**Small molecules in feces of untreated control mice (negative-mode LC-MS)**

Fecal pellets were collected from control mice that were not irradiated and were given saline by oral gavage for 14 days. They were extracted in cold methanol and profiled by untargeted reverse-phase LC-MS in negative ion mode. In this study the controls serve as the baseline for a model of radiation-induced lung injury.

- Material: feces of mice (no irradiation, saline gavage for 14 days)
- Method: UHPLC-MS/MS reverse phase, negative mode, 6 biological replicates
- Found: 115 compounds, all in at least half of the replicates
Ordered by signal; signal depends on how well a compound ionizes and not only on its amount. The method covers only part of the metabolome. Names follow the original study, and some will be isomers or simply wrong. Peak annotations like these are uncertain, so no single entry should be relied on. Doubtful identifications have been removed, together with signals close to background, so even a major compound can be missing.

- Deoxycholic acid
- Arachidonic acid
- Lithocholic acid
- Dihomo-gamma-linolenic acid
- Ketoleucine
- Taurine
- EPA
- LPE 18:2
- Cholic acid
- FA 22:5
- Azelaic acid
- Thymidine
- N-Acetylglutamic acid
- N-Acetylneuraminic acid
- Inosine
- Malic acid
- Deoxyuridine
- LPC 16:0
- 2-Oxoglutaric acid
- Fructose
- FA 20:2
- Adrenic acid
- Tyrosine
- 9,10-DiHOME
- Suberic acid
- Stercobilin
- Threonine
- Taurochenodeoxycholic acid
- Citrulline
- Acetoacetic acid
- Glucuronic acid
- 2-Aminoadipic acid
- Taurolithocholic acid
- Maltose
- Uric acid
- 13-HOTrE
- 3-Methyl-2-oxobutanoic acid
- 1,5-Anhydroglucitol
- Uridine
- Aspartic acid
- Phenylpyruvic acid
- 3-Hydroxymyristic acid
- N-Acetylaspartic acid
- LPC 18:1
- Arabinose
- 2-Isopropylmalic acid
- LPC 18:2
- Gluconic acid
- Pseudouridine
- LPC 18:0
- Daidzein
- Isoleucine
- Leu-Pro
- 2-Hydroxyglutaric acid
- Guanosine
- LPE 18:1
- 5-Dehydroshikimic acid or Shikimic acid
- Oxoadipic acid
- 2-Hydroxycaproic acid
- Bilirubin
- 9,10-EpOME
- 3-Aminoisobutyric acid
- 1-Methylguanosine
- N-Acetylalanine
- 4-Hydroxyphenylpyruvic acid
- Pentadecanoic acid
- Glu-Glu
- N-Acetylornithine
- Chenodeoxycholic acid
- 12,13-DiHOME
- LPE 16:0
- Serine
- Asp-Glu
- Orotic acid
- Pimelic acid
- Glyceric acid
- Acetylglycine
- Homovanillic acid
- Trehalose
- 4-Acetamidobutanoic acid
- Tryptophan
- Hydrocinnamic acid
- 2-Oxo-4-methylthiobutanoic acid
- Stachyose
- Xanthosine
- Gly-Tyr
- LPE 18:0
- Ala-Leu
- Biotin
- LPE 22:6
- FMN
- Equol
- Hippuric acid
- Methionine sulfoxide
- Arabitol
- LPE 20:4
- Citramalic acid
- Lauric acid
- Citric acid
- Gondoic acid
- Threonic acid
- 2-Hydroxy-3-methylbutyric acid
- Asparagine
- Palmitic acid
- LPC 22:6
- Hexanoylglycine
- UMP
- IMP
- LPC 20:4
- Glycerol 3-phosphate
- CMP
- Allantoic acid
- Allantoin
- GMP
- ADP

Secondary bile acids made by gut bacteria, such as deoxycholic and lithocholic acid, rank near the top together with arachidonic and other polyunsaturated fatty acids. Stercobilin, the bacterial breakdown product of bilirubin that colours feces, is also detected.